Title: ECI2 overexpression versus vector control in human HCT116 colorectal cancer cells: positive-mode lipidomics

ECI2 (enoyl-CoA delta-isomerase 2) moves double bonds in unsaturated fatty acyl-CoAs so that beta-oxidation can continue. Here ECI2 was overexpressed in HCT116 human colorectal cancer cells and compared with vector-control cells. The study links ECI2 to lower ether lipid synthesis through reduced peroxisomal localization of AGPS, the enzyme that commits precursors to ether lipids. Lipids were measured by targeted LC-MS/MS in positive ion mode.

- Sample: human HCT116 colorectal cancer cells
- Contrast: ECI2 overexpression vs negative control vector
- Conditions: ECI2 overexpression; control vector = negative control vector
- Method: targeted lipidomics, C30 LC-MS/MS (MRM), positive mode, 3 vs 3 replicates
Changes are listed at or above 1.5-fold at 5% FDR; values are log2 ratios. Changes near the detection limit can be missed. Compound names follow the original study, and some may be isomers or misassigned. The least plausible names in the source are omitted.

Of 123 compounds compared, 10 were higher and 64 lower in “ECI2 overexpression” than in “control vector”.

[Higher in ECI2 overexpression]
compound	log2_fold_change	replicates_agreeing
CAR 18:2	+1.3	3/3
CAR 18:1	+1.3	3/3
CAR 16:1	+1.1	3/3
CAR 12:0	+1.1	3/3
CAR 8:0	+1.1	3/3
CAR 10:0	+0.9	3/3
CAR 4:0	+0.9	3/3
CAR 6:0	+0.8	3/3
CAR 14:0	+0.7	3/3
CAR 16:0	+0.7	3/3

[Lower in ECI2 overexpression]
metabolite	log2_fold_change	replicates_agreeing
Cer 18:0;O2/18:0	-2.8	3/3
HexCer 18:1;O2/24:0	-2.7	3/3
Cer 18:1;O2/18:0	-2.4	3/3
HexCer 18:1;O2/22:0	-2.2	3/3
TG 18:0_18:1_20:4	-2.0	3/3
PC O-18:0_20:4	-1.9	3/3
TG 18:0_18:0_18:1	-1.9	3/3
Cer 18:1;O2/20:0	-1.9	3/3
HexCer 18:1;O2/24:1	-1.7	3/3
SM 18:1;O2/24:0	-1.7	3/3
Cer 18:0;O2/22:0	-1.6	3/3
TG 16:0_18:1_20:4	-1.6	3/3
TG 16:0_16:0_18:0	-1.6	3/3
PC O-18:0_16:0	-1.5	3/3
Cer 18:1;O2/22:0	-1.5	3/3
DG 18:0_20:3	-1.5	3/3
TG 14:0_16:0_18:0	-1.4	3/3
HexCer 18:1;O2/16:0	-1.3	3/3
TG 16:0_18:0_18:1	-1.3	3/3
LPC O-18:0	-1.3	3/3
SM 18:1;O2/24:1	-1.3	3/3
TG 14:0_16:0_16:0	-1.2	3/3
TG 16:0_16:1_16:1	-1.1	3/3
TG 14:0_16:0_16:1	-1.1	3/3
LPC 18:0	-1.1	3/3
TG 16:0_18:0_18:0	-1.1	3/3
Cer 18:0;O2/16:0	-1.1	3/3
TG 16:0_16:0_16:0	-1.1	3/3
PC O-18:1_20:4	-1.1	3/3
Cer 18:1;O2/14:0	-1.0	3/3
PC O-16:0_20:4	-1.0	3/3
LPC O-16:0	-1.0	3/3
TG 18:0_18:1_18:1	-1.0	3/3
LPE 18:0	-1.0	3/3
LPC O-18:1	-1.0	3/3
SM 18:1;O2/14:0	-0.9	3/3
Cer 18:1;O2/23:0	-0.9	3/3
TG 18:1_18:2_18:2	-0.9	3/3
PC O-16:0_16:1	-0.9	3/3
TG 16:0_18:1_18:2	-0.9	3/3
Cer 18:1;O2/16:0	-0.9	3/3
TG 16:1_18:1_18:2	-0.9	3/3
TG 16:1_16:1_18:1	-0.9	3/3
PE P-18:0_18:1	-0.9	3/3
PC O-18:1_16:0	-0.8	3/3
PC O-16:0_18:2	-0.8	3/3
TG 14:0_16:1_18:1	-0.8	3/3
LPE P-16:0	-0.8	3/3
SPB 18:1;O2	-0.8	3/3
TG 16:0_16:0_18:1	-0.8	3/3
PE P-18:0_22:4	-0.8	3/3
PE P-16:0_16:1	-0.8	3/3
PC O-16:0_16:0	-0.8	3/3
PE P-18:0_22:5	-0.8	3/3
TG 16:0_16:1_18:1	-0.8	3/3
TG 14:0_16:1_18:2	-0.7	3/3
SM 18:0;O2/16:0	-0.7	3/3
TG 16:0_16:0_16:1	-0.7	3/3
PE P-18:0_22:6	-0.7	3/3
PE P-18:0_20:4	-0.7	3/3
SM 18:2;O2/24:1	-0.6	3/3
TG 18:1_18:1_18:2	-0.6	3/3
PE P-18:0_20:3	-0.6	3/3
PE P-16:0_22:6	-0.6	3/3

Many acylcarnitines with chains from C4 to C18 were higher with ECI2 overexpression, which fits greater fatty-acid flux into mitochondrial oxidation. Ceramides, hexosylceramides, triacylglycerols and ether-linked PC and plasmalogen PE species were broadly lower. The comparison is between one overexpressing population and one vector-control population.